## Cyanidin 3-(6''-acetylglucoside)

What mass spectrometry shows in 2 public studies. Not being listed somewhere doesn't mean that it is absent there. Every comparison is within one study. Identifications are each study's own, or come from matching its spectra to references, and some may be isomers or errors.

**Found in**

• wine (Vitis vinifera) [1 study]
• berry (Vitis vinifera) [1 study]

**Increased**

• Raboso Piave vs Corvina wines, both from Veneto — single-cultivar red wines from Vitis vinifera grapes (2016 vintage, before malolactic fermentation) — 31x (n=6)